## Metabolites in blood plasma of male dairy goats kept without heat stress

Heparinized plasma was taken from the jugular vein of male dairy goats before morning feeding. These animals were the unstressed controls in a study of summer heat stress, which impairs sperm production, and of the probiotics Clostridium butyricum and Enterococcus faecium. Metabolites were profiled by untargeted reverse-phase liquid chromatography–mass spectrometry in positive- and negative-ion modes.

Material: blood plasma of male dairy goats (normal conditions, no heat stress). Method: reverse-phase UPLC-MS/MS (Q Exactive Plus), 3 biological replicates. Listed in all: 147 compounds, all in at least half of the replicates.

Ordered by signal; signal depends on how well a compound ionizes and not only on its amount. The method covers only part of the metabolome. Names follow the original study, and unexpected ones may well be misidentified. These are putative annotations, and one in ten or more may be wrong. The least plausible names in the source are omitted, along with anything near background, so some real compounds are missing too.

Betaine; Hippuric acid; Tyrosine; Valine; LPC 18:2; Phenylacetylglycine; Phenylalanine; Creatine; CAR 2:0; Creatinine; Citric acid; Inosine; Proline; LPC 16:0; Arginine; Carnitine; Methionine; Indoxyl sulfate; 3-Hydroxybutyric acid; LPC 20:4; LPC 16:1; Succinic acid; PC 16:0_18:1; LPC 18:3; Kynurenine; Cholic acid.
Ketoleucine; 4-Methylcatechol sulfate; Trimethylamine N-oxide; Cholesterol; 2-Hydroxy-3-methylbutyric acid; Choline; Citrulline; Glutamine; Glycocholic acid; CAR 3:0; PC 18:0_18:2; Dimethyl sulfone; LPC 15:0; Hypoxanthine; Glycerophosphocholine; Pipecolic acid; Trimethyllysine; Indole-3-acetic acid; Uridine; Uracil; Pseudouridine; Deoxycarnitine; 3-Methylhistidine; Cytidine; Indole-3-propionic acid; Threonic acid.
LPE 18:2; Dimethylarginine; Xanthine; Alanine; SM 18:2;O2/16:0; N-Methyllysine; 3-(3-Hydroxyphenyl)propanoic acid; LPC 20:5; Uric acid; Oxalic acid; Cinnamoylglycine; Threonine; 3-Hydroxyisovaleric acid; Allantoin; PC 16:0_18:2; 2-Hydroxy-3-methylpentanoic acid; Pantothenic acid; LPC 22:5; PC 16:0_20:4; PC 18:1_18:2; Glu-Leu; PC 14:0_18:1; Isovalerylglycine; Histidine; N6-Acetyllysine; Malic acid.
cis-Aconitic acid; GABA; Cholesterol sulfate; Glycodeoxycholic acid; Glyceric acid; Taurochenodeoxycholic acid; Phosphate; Riboflavin; Acetylglycine; Ornithine; 2-Oxoglutaric acid; Thymidine; Leucine; LPC 14:0; CAR 4:0; Phenol sulfate; LPC 20:3; 1-Methylhistidine; 4-Ethylphenyl sulfate; Acetoacetic acid; LPC 22:6; 2-Hydroxyglutaric acid; Glycine; PC 16:0_22:6; Glutaric acid; myo-Inositol.
CAR 16:0; Pro-Hyp; CAR 18:1; N-Acetylornithine; Enterolactone; Deoxyuridine; Carnosine; CAR 14:1; 4-Acetamidobutanoic acid; Methionine sulfoxide; PC 16:0_16:0; 3-Hydroxy-3-methylglutaric acid; Leu-Trp; N-Acetyltaurine; Taurodeoxycholic acid; PI 16:0_18:1; Adenosine; N-Acetylvaline; PI 18:0_18:2; LPE 18:1; Hexanoylglycine; SM 18:1;O2/18:1; CAR 16:1; PC O-16:0_18:1; SM 18:1;O2/18:0; SM 18:1;O2/16:0.
LPC 17:1; PC 15:0_16:0; PI 16:0_20:4; Taurine; PC O-18:1/20:4; 3-(3-Hydroxyphenyl)propionic acid sulfate; Butyrylglycine; Chenodeoxycholic acid; Indolelactic acid; PI 16:0_18:2; Tryptophan; N-Lactoylvaline; SM 18:1;O2/24:1; 5-Hydroxyindoleacetic acid; Biliverdin; Imidazolelactic acid; N-Lactoylleucine.

Glycine conjugates of aromatic acids made by gut microbes, hippuric acid and phenylacetylglycine, rank near the top along with betaine and several amino acids. Other host–microbe co-metabolites such as indoxyl sulfate and 4-methylcatechol sulfate also appear. Because compounds ionize with different efficiency, ranks partly reflect ionization rather than concentration alone.